# TG 53:1

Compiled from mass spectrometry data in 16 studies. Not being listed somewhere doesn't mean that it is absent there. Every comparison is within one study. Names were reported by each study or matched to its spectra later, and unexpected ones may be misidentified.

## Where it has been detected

blood plasma (Homo sapiens) — 3 studies
whole body (Anopheles coluzzii with Plasmodium falciparum) — 1 study
young adult (Caenorhabditis elegans) — 1 study
kidney marrow (Danio rerio) — 1 study
blood (Homo sapiens) — 1 study
Huh7 cells (Homo sapiens) — 1 study
skeletal muscle (Homo sapiens) — 1 study
heart left ventricle (Homo sapiens) — 1 study
urine (Homo sapiens) — 1 study
breast milk (Homo sapiens) — 1 study
esophageal squamous cell carcinoma cells (Homo sapiens) — 1 study
monocyte-derived macrophages (Homo sapiens with Mycobacterium tuberculosis) — 1 study
gastrocnemius muscle (Mus musculus) — 1 study
cultured cells (Mycolicibacterium smegmatis) — 1 study
ovary (Mytilus edulis) — 1 study
testis (Mytilus edulis) — 1 study

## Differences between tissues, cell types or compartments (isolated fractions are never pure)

ovary vs testis [Mytilus edulis]: 3.4x higher (n=43)